# Positive-mode serum metabolites of mice with DDC diet-induced cholestatic liver fibrosis

Male C57BL/6J mice were fed a 0.1% DDC diet for two weeks, with daily gavage of water, to model cholestatic liver fibrosis. DDC inhibits hepatic heme synthesis, which leads to porphyrin plugs in the bile ducts, biliary injury and periportal fibrosis. Serum was analysed by reversed-phase liquid chromatography–mass spectrometry with positive electrospray ionization.

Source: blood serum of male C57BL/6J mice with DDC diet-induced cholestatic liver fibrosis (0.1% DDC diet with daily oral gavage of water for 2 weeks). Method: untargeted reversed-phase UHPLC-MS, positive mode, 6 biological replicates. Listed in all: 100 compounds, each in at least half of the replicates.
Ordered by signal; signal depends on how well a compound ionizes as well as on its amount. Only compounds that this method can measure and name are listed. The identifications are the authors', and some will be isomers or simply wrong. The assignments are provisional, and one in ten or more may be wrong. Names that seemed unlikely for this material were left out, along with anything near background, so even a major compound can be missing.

1. PC 36:2
2. PC 34:2
3. PC 16:0_20:4
4. LPC 18:0
5. LPC 18:2
6. LPC 18:1
7. PC 16:0_20:3
8. SM 18:1;O2/16:0
9. PC 16:0_16:1
10. PC 18:2_18:2
11. LPC 20:4
12. PC 14:0_18:1
13. PC 32:0
14. LPC 22:6
15. CAR 2:0
16. PC 18:0_20:3
17. PC 18:0_18:1
18. CAR 18:1
19. Phenylalanine
20. PC 18:1_18:2
21. Tryptophan
22. CAR 16:0
23. CAR 18:2
24. LPC 17:0
25. LPC 16:1
26. Pantothenic acid
27. 5-Aminovaleric acid betaine
28. Valine
29. CAR 18:0
30. LPC 18:3
31. LPE 18:2
32. LPE 18:1
33. CAR 16:1
34. LPC O-16:0
35. Choline
36. gamma-Glu-Leu
37. LPC 20:5
38. gamma-Glu-Phe
39. LPC 20:2
40. Tyrosine
41. LPE 18:0
42. PC 32:2
43. LPE 16:0
44. Carnitine
45. CAR 14:0
46. LPE 20:4
47. 7alpha-Hydroxy-3-oxochol-4-en-24-oic acid
48. PC 14:0_16:0
49. LPC 20:1
50. Biliverdin
51. Sphingosine
52. LPC 22:5
53. Proline
54. Glu-Gln
55. LPC 20:0
56. Glycerophosphocholine
57. LPC 15:0
58. LPC 14:0
59. LPC O-18:0
60. Methionine
61. CAR 3:0
62. CAR 4:0
63. 2-Methylbutyrylcarnitine
64. CAR 12:0
65. gamma-Glu-Val
66. Uric acid
67. LPC 22:4
68. 5'-Methylthioadenosine
69. Kynurenine
70. Corticosterone
71. CAR 6:0
72. Glycocholic acid
73. Lysine
74. Glu-Ala
75. Serotonin
76. CAR 4:0;OH
77. N1-Methyl-4-pyridone-3-carboxamide
78. Taurine
79. Tyr-Glu
80. MG 18:2
81. CAR 10:0
82. Pro-Hyp
83. Thr-Glu
84. Kynurenic acid
85. CAR 8:0
86. LPE 22:5
87. Uracil
88. Trimethylamine N-oxide
89. 5-Hydroxyindoleacetic acid
90. Pro-Leu
91. Riboflavin
92. Deoxycarnitine
93. Dimethylglycine
94. Ornithine
95. Histidine
96. Trigonelline
97. Urocanic acid
98. Hippuric acid
99. Val-Trp
100. Hypoxanthine

Choline-containing phospholipids dominate the top of the list, mainly diacyl phosphatidylcholines and lysophosphatidylcholines from circulating lipoproteins, because they ionize strongly in positive mode. Acetylcarnitine and long-chain acylcarnitines, aromatic amino acids and gamma-glutamyl dipeptides follow. Biliverdin and a conjugated bile acid are also detected.